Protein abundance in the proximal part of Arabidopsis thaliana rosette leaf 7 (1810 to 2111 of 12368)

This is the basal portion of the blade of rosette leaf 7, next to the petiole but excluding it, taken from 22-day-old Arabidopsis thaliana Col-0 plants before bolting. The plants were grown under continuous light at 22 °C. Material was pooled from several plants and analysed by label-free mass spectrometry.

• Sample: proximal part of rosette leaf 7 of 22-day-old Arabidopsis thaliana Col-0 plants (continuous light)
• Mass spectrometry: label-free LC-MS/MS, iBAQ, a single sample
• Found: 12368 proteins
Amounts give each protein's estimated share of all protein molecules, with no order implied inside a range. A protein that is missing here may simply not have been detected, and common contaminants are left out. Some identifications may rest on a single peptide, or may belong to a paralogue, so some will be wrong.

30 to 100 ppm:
symbol,protein id,protein
4CL1,Q42524,4-coumarate--CoA ligase 1
AAE15,Q8W471,"Long-chain-fatty-acid--[acyl-carrier-protein] ligase AEE15, chloroplastic"
AATP1,Q39002,"ADP,ATP carrier protein 1, chloroplastic"
ABC1K1,Q8RWG1,"Protein ACTIVITY OF BC1 COMPLEX KINASE 1, chloroplastic"
ABCF1,Q9FJH6,ABC transporter F family member 1
ABCI10,Q8H1R4,ABC transporter I family member 10
ACA11,Q9M2L4,"Putative calcium-transporting ATPase 11, plasma membrane-type"
ACD32.1,AT1G06460,
ACT1,AT3G53750,
ACX1,O65202,Peroxisomal acyl-coenzyme A oxidase 1
AGT2,Q940M2,"Alanine--glyoxylate aminotransferase 2 homolog 1, mitochondrial"
AIG2A,P54121,Protein AIG2 A
AK2,O23653,"Aspartokinase 2, chloroplastic"
ANN2,Q9XEE2,Annexin D2
APK1,Q43295,"Adenylyl-sulfate kinase 1, chloroplastic"
APR2,P92981,"5'-adenylylsulfate reductase 2, chloroplastic"
ASD1,Q9SG80,Alpha-L-arabinofuranosidase 1
At1g04430,Q940J9,Probable methyltransferase PMT8
At1g05350,O23034,Ubiquitin-like modifier-activating enzyme 5
At1g06690,Q94A68,"Uncharacterized oxidoreductase At1g06690, chloroplastic"
At1g10510,AT1G10510,Emb2004
At1g12800,AT1G12800,Uncharacterized protein At1g12800
At1g15320,AT1G15320,Seed dormancy control protein
At1g16350,Q9SA34,Inosine-5'-monophosphate dehydrogenase 2
At1g18060,AT1G18060,Uncharacterized protein
At1g21350,AT1G21350,At1g21350
At1g22430,Q9SK86,Alcohol dehydrogenase-like 1
At1g26850,B9DFI7,Probable methyltransferase PMT2
At1g47710,Q9S7T8,Serpin-ZX
At1g48610,Q94AD1,Putative DNA-binding protein At1g48610
At1g50450,AT1G50450,Saccharopine dehydrogenase NADP binding domain-containing protein
At1g52730,AT1G52730,Serine-threonine kinase receptor-associated protein
At1g60000,AT1G60000,AT1G60000 protein
At1g62780,AT1G62780,"Dimethylallyl, adenosine tRNA methylthiotransferase"
At1g63660,AT1G63660,GMP synthase [glutamine-hydrolyzing]
At1g68300,AT1G68300,(thale cress) hypothetical protein
At1g71840,AT1G71840,Transducin family protein / WD-40 repeat family protein
At1g72910,AT1G72910,"Disease resistance protein, putative"
At1g73110,AT1G73110,"Ribulose bisphosphate carboxylase/oxygenase activase, chloroplastic"
At1g76010,AT1G76010,Uncharacterized protein At1g76010
At1g77060,O49290,"Carboxyvinyl-carboxyphosphonate phosphorylmutase, chloroplastic"
At1g77670,AT1G77670,At1g77670
At1g78820,Q9ZVA1,EP1-like glycoprotein 1
At1g80030,AT1G80030,AT1G80030 protein
At2g03510,AT2G03510,Expressed protein
At2g17340,Q949P3,Damage-control phosphatase At2g17340
At2g18110,Q9SI20,Elongation factor 1-delta 2
At2g26230,O04420,Uricase
At2g30170,O64730,Probable protein phosphatase 2C 26
AT2G32090,AT2G32090,
At2g33590,AT2G33590,CRL1
At2g34040,AT2G34040,Apoptosis inhibitory protein 5 (API5)
At2g35040,AT2G35040,MGS-like domain-containing protein
At2g36145,AT2G36145,Expressed protein
At2g37500,Q9ZUR7,"Arginine biosynthesis bifunctional protein ArgJ, chloroplastic"
At2g40600,AT2G40600,Appr-1-p processing enzyme family protein
At2g43590,O24658,Endochitinase At2g43590
At2g44310,AT2G44310,(thale cress) hypothetical protein
At3g02200,AT3G02200,Eukaryotic translation initiation factor 3 subunit M
At3g02760,F4IYF8,"Histidine--tRNA ligase, cytoplasmic"
At3g03980,Q9SQR4,"NADPH-dependent aldehyde reductase-like protein, chloroplastic"
At3g04600,Q9SR15,"Tryptophan--tRNA ligase, cytoplasmic"
At3g07680,Q9S7M9,Transmembrane emp24 domain-containing protein p24beta2
AT3G11070,AT3G11070,
At3g11400,AT3G11400,Eukaryotic translation initiation factor 3 subunit like protein
At3g13860,Q93ZM7,"Chaperonin CPN60-like 2, mitochondrial"
At3g15020,Q9LKA3,"Malate dehydrogenase 2, mitochondrial"
At3g15260,Q9LDA7,Probable protein phosphatase 2C 39
At3g19010,AT3G19010,Fe2OG dioxygenase domain-containing protein
At3g26720,P94078,Alpha-mannosidase At3g26720
At3g28220,AT3G28220,AT3g28220/T19D11_3
At3g43540,AT3G43540,Initiation factor 4F subunit (DUF1350)
At3g46100,O82413,"Histidine--tRNA ligase, chloroplastic/mitochondrial"
At3g51140,AT3G51140,DnaJ (DUF3353)
At3g51890,F4J5M9,Clathrin light chain 3
At3g59980,AT3G59980,(thale cress) hypothetical protein
At3g60440,AT3G60440,Phosphoglycerate mutase family protein
At3g60450,AT3G60450,Phosphoglycerate mutase family protein
At3g61260,Q9M2D8,Uncharacterized protein At3g61260
At3g62360,AT3G62360,Uncharacterized protein At3g62360
At4g08520,Q8H1F4,Coatomer subunit zeta-3
AT4G10750,AT4G10750,
AT4G12290,AT4G12290,
At4g13780,Q9SVN5,"Methionine--tRNA ligase, cytoplasmic"
AT4G16060,AT4G16060,
AT4G17100,AT4G17100,
At4g17560,Q8W463,Large ribosomal subunit protein bL19cz
At4g24350,AT4G24350,Phosphorylase superfamily protein
At4g28400,Q93YW5,Probable protein phosphatase 2C 58
AT4G29520,AT4G29520,
At4g31340,AT4G31340,Uncharacterized protein At4g31340
At4g33760,F4JJT9,"Aspartate--tRNA ligase, chloroplastic/mitochondrial"
At4g34920,AT4G34920,Phosphatidylinositol-specific phospholipase C X domain-containing protein
At4g34950,AT4G34950,Uncharacterized protein
At4g36750,O23207,Probable NAD(P)H dehydrogenase (quinone) FQR1-like 2
At4g38225,AT4G38225,Glycerol kinase
At4g38690,AT4G38690,(thale cress) hypothetical protein
AT4G38810,AT4G38810,
At4g39280,Q9T034,"Phenylalanine--tRNA ligase alpha subunit, cytoplasmic"
At5g02560,Q9LZ46,Probable histone H2A.4
At5g10730,AT5G10730,NAD(P)-binding domain-containing protein
At5g11560,AT5G11560,ER membrane protein complex subunit 1
AT5G13420,AT5G13420,
At5g14120,AT5G14120,(thale cress) hypothetical protein
At5g16010,AT5G16010,3-oxo-5-alpha-steroid 4-dehydrogenase family protein
At5g20140,AT5G20140,(thale cress) hypothetical protein
At5g21060,AT5G21060,Homoserine dehydrogenase
AT5G25757,AT5G25757,
AT5G36210,AT5G36210,
At5g36230,AT5G36230,ARM repeat superfamily protein
At5g39410,Q8LGI2,Probable mitochondrial saccharopine dehydrogenase-like oxidoreductase At5g39410
AT5G41970,AT5G41970,
AT5G43960,AT5G43960,
At5g45950,Q9FJ41,GDSL esterase/lipase At5g45950
At5g52070,AT5G52070,Agenet domain-containing protein
At5g53140,Q94AT1,Probable protein phosphatase 2C 76
AT5G59613,AT5G59613,
At5g64380,AT5G64380,fructose-bisphosphatase
ATR2,Q9SUM3,NADPH--cytochrome P450 reductase 2
BAG7,Q9LVA0,BAG family molecular chaperone regulator 7
BASS2,Q1EBV7,"Sodium/pyruvate cotransporter BASS2, chloroplastic"
BGLU42,Q9FIW4,Beta-glucosidase 42
BIP1,Q9LKR3,Heat shock 70 kDa protein BIP1
BXL4,Q9FLG1,Beta-D-xylosidase 4
BXL6,Q9LXA8,Probable beta-D-xylosidase 6
CARK1,Q9LUT0,Receptor-like cytoplasmic kinase 1
CBF5,Q9LD90,H/ACA ribonucleoprotein complex subunit 4
CDC25,Q8GY31,Dual specificity phosphatase Cdc25
CDI,Q9XIP8,Protein CDI
CDKA-1,P24100,Cyclin-dependent kinase A-1
CHI,O24603,Endochitinase CHI
CHY1,Q9LKJ1,3-hydroxyisobutyryl-CoA hydrolase 1
CIB22,Q945M1,NADH dehydrogenase [ubiquinone] 1 beta subcomplex subunit 9
CIP1,F4JZY1,COP1-interactive protein 1
CLPP3,Q9SXJ6,"ATP-dependent Clp protease proteolytic subunit 3, chloroplastic"
COX5B-1,Q9LW15,"Cytochrome c oxidase subunit 5b-1, mitochondrial"
COX5B-2,Q9SSB8,"Cytochrome c oxidase subunit 5b-2, mitochondrial"
CRK9,O65469,Putative cysteine-rich receptor-like protein kinase 9
CSY2,Q9LXS6,"Citrate synthase 2, peroxisomal"
CTL1,Q9MA41,Chitinase-like protein 1
CYCLASE3,Q94LA9,Cyclase-like protein 3
CYP706A6,AT4G12320,
CYP71B28,Q9SAE3,Cytochrome P450 71B28
CYP97B3,O23365,"Cytochrome P450 97B3, chloroplastic"
CYP97C1,Q6TBX7,"Carotene epsilon-monooxygenase, chloroplastic"
DDB1A,Q9M0V3,DNA damage-binding protein 1a
DDI1,Q1EBV4,Protein DNA-DAMAGE INDUCIBLE 1
DEGP5,Q9SEL7,"Protease Do-like 5, chloroplastic"
DEK3,Q9SUA1,DEK domain-containing chromatin-associated protein 3
DJ1F,Q9M1G8,DJ-1 protein homolog F
DMR6,Q9FLV0,Protein DOWNY MILDEW RESISTANCE 6
DRG1,Q9LQK0,Developmentally-regulated G-protein 1
DRG3,Q9SVA6,Developmentally-regulated G-protein 3
DWF5,Q9LDU6,7-dehydrocholesterol reductase
DXS,Q38854,"1-deoxy-D-xylulose-5-phosphate synthase, chloroplastic"
EMB2247,F4KE63,"Valine--tRNA ligase, chloroplastic/mitochondrial 2"
ERD7,O48832,"Protein EARLY-RESPONSIVE TO DEHYDRATION 7, chloroplastic"
EXPA5,Q38864,Expansin-A5
FDC2,Q9C7Y4,"Ferredoxin C 2, chloroplastic"
FIB1,Q9FEF8,rRNA 2'-O-methyltransferase fibrillarin 1
FKBP15-1,Q38935,Peptidyl-prolyl cis-trans isomerase FKBP15-1
FKBP15-2,Q38936,Peptidyl-prolyl cis-trans isomerase FKBP15-2
FKBP18,Q9LM71,"Peptidyl-prolyl cis-trans isomerase FKBP18, chloroplastic"
FKBP20-2,Q0WRJ7,"Peptidyl-prolyl cis-trans isomerase FKBP20-2, chloroplastic"
FKFBP,Q9MB58,"6-phosphofructo-2-kinase/fructose-2,6-bisphosphatase"
FTSH11,Q9FGM0,"ATP-dependent zinc metalloprotease FTSH 11, chloroplastic/mitochondrial"
FZL,Q1KPV0,"Probable transmembrane GTPase FZO-like, chloroplastic"
GDH2,Q38946,Glutamate dehydrogenase 2
GET3B,A1L4Y1,ATPase GET3B
GGPPS1,P34802,"Heterodimeric geranylgeranyl pyrophosphate synthase large subunit 1, chloroplastic"
GLDH,Q9SU56,"L-galactono-1,4-lactone dehydrogenase, mitochondrial"
GPAT4,Q9LMM0,Glycerol-3-phosphate 2-O-acyltransferase 4
GSTT1,Q9ZRT5,Glutathione S-transferase T1
GUN4,Q9LX31,"Tetrapyrrole-binding protein, chloroplastic"
HDT3,Q9LZR5,Histone deacetylase HDT3
HEXO1,A7WM73,Beta-hexosaminidase 1
HEXO3,Q8L7S6,Beta-hexosaminidase 3
HIR3,Q9SRH6,Hypersensitive-induced response protein 3
HLB1,Q9FHY8,Protein HLB1
HO1,O48782,"Heme oxygenase 1, chloroplastic"
HOP2,Q5XEP2,Hsp70-Hsp90 organizing protein 2
HPCA1,Q8GZ99,Leucine-rich repeat receptor protein kinase HPCA1
HST,Q9FI78,Shikimate O-hydroxycinnamoyltransferase
ILL4,O04373,IAA-amino acid hydrolase ILR1-like 4
IPMS2,Q9C550,"2-isopropylmalate synthase 2, chloroplastic"
IPP1,Q38929,"Isopentenyl-diphosphate Delta-isomerase I, chloroplastic"
ISPE,O81014,"4-diphosphocytidyl-2-C-methyl-D-erythritol kinase, chloroplastic"
KDSB,Q9C920,"3-deoxy-manno-octulosonate cytidylyltransferase, mitochondrial"
KPNB1,Q9FJD4,Importin subunit beta-1
LACS6,Q8LPS1,"Long chain acyl-CoA synthetase 6, peroxisomal"
LECRK41,O80939,L-type lectin-domain containing receptor kinase IV.1
LGALDH,O81884,L-galactose dehydrogenase
LHCA6,Q8LCQ4,"Photosystem I chlorophyll a/b-binding protein 6, chloroplastic"
LPAT1,Q8GXU8,"1-acyl-sn-glycerol-3-phosphate acyltransferase LPAT1, chloroplastic"
LPR2,Q949X9,Multicopper oxidase LPR2
LRX5,Q9SN46,Leucine-rich repeat extensin-like protein 5
LSM3B,Q9C6K5,Sm-like protein LSM3B
LSMT-L,Q9XI84,"[Fructose-bisphosphate aldolase]-lysine N-methyltransferase, chloroplastic"
LTD,Q8VY88,Protein LHCP TRANSLOCATION DEFECT
MAP2B,Q56Y85,Methionine aminopeptidase 2B
MAP65-1,Q9FLP0,65-kDa microtubule-associated protein 1
MDAR4,Q9LK94,"Monodehydroascorbate reductase 4, peroxisomal"
MENB,Q8GYN9,"1,4-dihydroxy-2-naphthoyl-CoA synthase, peroxisomal"
MES3,O80477,Methylesterase 3
Mge2,Q8LB47,"GrpE protein homolog 2, mitochondrial"
MORF9,Q9LPZ1,"Multiple organellar RNA editing factor 9, chloroplastic"
MPC4,O49636,Mitochondrial pyruvate carrier 4
MRS2-11,Q058N4,"Magnesium transporter MRS2-11, chloroplastic"
NEET,Q9FLI7,CDGSH iron-sulfur domain-containing protein NEET
NFS2,Q93WX6,"Cysteine desulfurase 1, chloroplastic"
NHL1,Q9SRN0,NDR1/HIN1-like protein 1
NIT4,P46011,Bifunctional nitrilase/nitrile hydratase NIT4
NQR,AT1G49670,
NRP1,Q9CA59,NAP1-related protein 1
NSP5,Q93XW5,Thiohydroximate-O-sulfate sulfur/sulfate-lyase (nitrile-forming) NSP5
NUCL2,Q1PEP5,Nucleolin 2
OEP37,O80565,"Outer envelope pore protein 37, chloroplastic"
OEP64,Q9LVH5,"Outer envelope protein 64, chloroplastic"
OPT3,O23482,Oligopeptide transporter 3
OVA2,Q8RXK8,"Isoleucine--tRNA ligase, chloroplastic/mitochondrial"
OVA5,Q9LJE2,"Lysine--tRNA ligase, chloroplastic/mitochondrial"
OVA9,Q8W4F3,"Glutamine--tRNA ligase, cytoplasmic"
PAE12,Q9SFF6,Pectin acetylesterase 12
PAP10,Q9SIV9,Purple acid phosphatase 10
PAT,Q9SIE1,Bifunctional aspartate aminotransferase and glutamate/aspartate-prephenate aminotransferase
PDIL1-3,Q8VX13,Protein disulfide isomerase-like 1-3
PDIL5-2,Q94F09,Protein disulfide-isomerase 5-2
PER32,Q9LHB9,Peroxidase 32
PEX7,Q9XF57,Peroxisome biogenesis protein 7
PFK3,Q94AA4,ATP-dependent 6-phosphofructokinase 3
PFP-BETA2,F4JGR5,Pyrophosphate--fructose 6-phosphate 1-phosphotransferase subunit beta 2
PGD1,Q9SH69,"6-phosphogluconate dehydrogenase, decarboxylating 1, chloroplastic"
PGL3,Q84WW2,"6-phosphogluconolactonase 3, chloroplastic"
PHT2-1,Q38954,"Inorganic phosphate transporter 2-1, chloroplastic"
PIP1-1,P61837,Aquaporin PIP1-1
PKP3,Q93Z53,"Plastidial pyruvate kinase 3, chloroplastic"
PLC2,Q39033,Phosphoinositide phospholipase C 2
PLSP1,Q8H0W1,Chloroplast processing peptidase
PMD2,Q9SHJ6,Peroxisomal and mitochondrial division factor 2
PNSL2,Q9XI73,"Photosynthetic NDH subunit of lumenal location 2, chloroplastic"
PP2AA1,Q38845,Serine/threonine-protein phosphatase 2A 65 kDa regulatory subunit A alpha isoform
PPDK,O23404,"Pyruvate, phosphate dikinase 1, chloroplastic"
PRA1B1,Q9LYN0,PRA1 family protein B1
PRA1B2,Q9SIY7,PRA1 family protein B2
PRF5,Q38905,Profilin-5
PRP19A,Q94BR4,Pre-mRNA-processing factor 19 homolog 1
PRP19B,O22785,Pre-mRNA-processing factor 19 homolog 2
PSL5,Q9FN05,"Probable glucan 1,3-alpha-glucosidase"
PSP,O82796,"Phosphoserine phosphatase, chloroplastic"
PTAC5,A1A6M1,"Protein disulfide isomerase pTAC5, chloroplastic"
PTC52,Q8W496,"Protochlorophyllide-dependent translocon component 52, chloroplastic"
PUR2,P52420,"Phosphoribosylamine--glycine ligase, chloroplastic"
PYR1,O49686,Abscisic acid receptor PYR1
QPT,Q9ZU32,"Nicotinate-nucleotide pyrophosphorylase [carboxylating], chloroplastic"
RAF1.2,Q9SR19,"Rubisco accumulation factor 1.2, chloroplastic"
RANGAP1,Q9LE82,RAN GTPase-activating protein 1
RE,B9DFK5,"Protein RETICULATA, chloroplastic"
RER3,Q9C9Z2,"Protein RETICULATA-RELATED 3, chloroplastic"
RGGC,Q9LVT8,RGG repeats nuclear RNA binding protein C
RGP5,Q9FFD2,Probable UDP-arabinopyranose mutase 5
RLP51,Q9SN38,Receptor-like protein 51
RPL18B,P42791,Large ribosomal subunit protein eL18y
rpl33,P56796,Large ribosomal subunit protein bL33c
RPL35AB,Q9FZH0,Large ribosomal subunit protein eL33z
RPL5B,P49227,Large ribosomal subunit protein uL18y
RPP1B,O23095,Large ribosomal subunit protein P1z
rps14,P56804,Small ribosomal subunit protein uS14c
RPS19C,Q9FNP8,Small ribosomal subunit protein eS19x
RPS6A,O48549,Small ribosomal subunit protein eS6z
RPT5A,Q9SEI2,26S proteasome regulatory subunit 6A homolog A
RSZ22,O81126,Serine/arginine-rich splicing factor RSZ22
SAR1B,Q01474,Small COPII coat GTPase SAR1B
SARD4,Q9FLY0,Protein SAR DEFICIENT 4
SCPL24,Q9M099,Serine carboxypeptidase 24
SEC13B,O64740,Protein transport protein SEC13 homolog B
SEC24A,Q9SFU0,Protein transport protein SEC24 A
SEC24B,Q9M291,Protein transport protein SEC24 B
SKD1,Q9ZNT0,Protein SUPPRESSOR OF K(+) TRANSPORT GROWTH DEFECT 1
SOUL-1,AT2G37970,
SR1IP1,Q66GP0,BTB/POZ domain-containing protein SR1IP1
SSL4,Q9SD07,Protein STRICTOSIDINE SYNTHASE-LIKE 4
STR2,Q24JL3,Thiosulfate/3-mercaptopyruvate sulfurtransferase 2
SYP121,Q9ZSD4,Syntaxin-121
TATA,Q9LKU2,"Sec-independent protein translocase protein TATA, chloroplastic"
TGD5,Q8VY77,"Protein TRIGALACTOSYLDIACYLGLYCEROL 5, chloroplastic"
TIC100,Q8LPR8,Protein TIC 100
TIC214,P56785,Protein TIC 214
TIC56,Q7Y1W1,"Protein TIC 56, chloroplastic"
TIF3H1,Q9C5Z2,Eukaryotic translation initiation factor 3 subunit H
TIM22-3,Q6NKU9,Mitochondrial import inner membrane translocase subunit TIM22-3
TSN2,Q9FLT0,Ribonuclease TUDOR 2
TTL,Q9LVM5,Uric acid degradation bifunctional protein TTL
TWN2,P93736,"Valine--tRNA ligase, mitochondrial 1"
UBP6,Q949Y0,Ubiquitin carboxyl-terminal hydrolase 6
UGE1,Q42605,Bifunctional UDP-glucose 4-epimerase and UDP-xylose 4-epimerase 1
UGT71B1,Q9LSY9,UDP-glycosyltransferase 71B1
UGT89C1,Q9LNE6,Flavonol 7-O-rhamnosyltransferase
UVR8,Q9FN03,Ultraviolet-B receptor UVR8
UXS1,Q8VZC0,UDP-glucuronic acid decarboxylase 1
VHA-B2,Q9SZN1,V-type proton ATPase subunit B2
Y14,F4I9J7,RNA-binding protein Y14
YKT61,Q9ZRD6,VAMP-like protein YKT61